## Targeted secondary metabolites in unelicited Nicotiana attenuata leaves

Fully expanded leaves were taken from glasshouse-grown plants of an inbred line of coyote tobacco (Nicotiana attenuata), a wild tobacco used as a model for plant–insect interactions. These unelicited leaves were harvested at time zero as the baseline of a simulated-herbivory time course. Leaf extracts were analysed by reversed-phase liquid chromatography with electrospray time-of-flight mass spectrometry in positive ion mode. The measured set is a small panel of annotated defence-related compounds, not a full metabolome.

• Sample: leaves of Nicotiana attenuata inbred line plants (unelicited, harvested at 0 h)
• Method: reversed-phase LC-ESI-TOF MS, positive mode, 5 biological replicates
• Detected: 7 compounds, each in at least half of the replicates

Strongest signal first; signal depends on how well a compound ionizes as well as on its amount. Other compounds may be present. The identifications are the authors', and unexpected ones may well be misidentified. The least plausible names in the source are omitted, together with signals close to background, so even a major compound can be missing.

• Nicotine
• Rutin
• Nicotianoside II
• Nicotianoside I
• Lyciumoside IV
• Nicotianoside VI
• Attenoside

The pyridine alkaloid nicotine leads the list, followed by the flavonol glycoside rutin. The remaining compounds are 17-hydroxygeranyllinalool diterpene glycosides (nicotianosides, lyciumoside IV and attenoside), a family of anti-herbivore defences characteristic of this species.